Chloroquine treatment and the metabolome of porcine immature Sertoli cells (positive-mode LC-MS)

Chloroquine is an antimalarial drug. It is a weak base that accumulates in lysosomes, raises their pH, and blocks autophagy and lysosomal protein breakdown. Cultured immature Sertoli cells from pigs were exposed to 20 µM chloroquine for 36 hours and compared with untreated cells at equal cell numbers. Cell extracts were profiled by untargeted reverse-phase LC-MS in positive ionisation mode.

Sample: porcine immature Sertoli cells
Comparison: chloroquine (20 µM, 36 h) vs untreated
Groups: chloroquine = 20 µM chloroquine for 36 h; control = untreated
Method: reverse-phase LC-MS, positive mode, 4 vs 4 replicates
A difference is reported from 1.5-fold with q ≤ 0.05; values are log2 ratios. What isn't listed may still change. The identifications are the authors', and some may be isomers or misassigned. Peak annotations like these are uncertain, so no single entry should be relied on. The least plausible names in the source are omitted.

Of 32 compounds tested, 1 was higher and 12 lower in “chloroquine” than in “control”.

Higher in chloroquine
Molecule	Log2 ratio	Same direction in
N1-Acetylspermidine	+2.0	4/4

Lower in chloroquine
Name	Log2 ratio	Same direction in
ADMA	-4.5	4/4
Glutathione	-2.9	4/4
Leucine	-2.1	4/4
Guanosine	-1.6	4/4
N-Acetylputrescine	-1.5	4/4
Hypoxanthine	-1.3	4/4
S-Adenosylhomocysteine	-1.2	4/4
Carnitine	-1.1	4/4
2-Aminoadipic acid	-1.0	4/4
Tryptophan	-1.0	4/4
Lysine	-0.8	4/4
Adenosine	-0.7	4/4

Most of the listed changes are decreases with chloroquine, including the free amino acids leucine, lysine and tryptophan. Asymmetric dimethylarginine falls most steeply; it is released when methylated proteins are degraded, so the decline fits reduced lysosomal proteolysis. Glutathione is also sharply lower, while N1-acetylspermidine, a product of polyamine catabolism, rises.